# Polar metabolites identified in cell pellets of cultured Microcystis phycospheres by HILIC LC-MS in positive mode

Microcystis strains isolated from a bloom in a pond near Paris were maintained as non-axenic cultures with their associated bacteria and grown in BG11 medium. Lyophilised cell pellets were extracted with a biphasic solvent system. The polar extract was separated by hydrophilic interaction chromatography and analysed by mass spectrometry in positive ionisation mode. Compounds may originate from the cyanobacterium or from the heterotrophic bacteria in each culture.

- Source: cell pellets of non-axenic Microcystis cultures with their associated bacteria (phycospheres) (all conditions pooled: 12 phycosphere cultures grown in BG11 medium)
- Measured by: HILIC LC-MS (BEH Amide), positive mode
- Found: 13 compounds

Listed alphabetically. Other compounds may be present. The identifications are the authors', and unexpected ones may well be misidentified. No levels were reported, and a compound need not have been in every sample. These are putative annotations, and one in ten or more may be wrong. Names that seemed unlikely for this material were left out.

- 2-Aminoadipic acid
- Ala-Ala
- Ala-Leu
- Ergothioneine
- FAD
- Glutamic acid
- Glutamine
- Guanine
- Leu-Ala
- Neopterin
- Phenethylamine
- Pipecolic acid
- Thiamine monophosphate

Glutamate and glutamine, the core of nitrogen assimilation through glutamine synthetase, were identified. So were the cofactors FAD and thiamine monophosphate, and neopterin, a pteridine; cyanobacteria are known to make pteridine derivatives. Phenethylamine and pipecolic acid are amino acid-derived compounds that bacteria can produce, so they may come from the associated microbiome.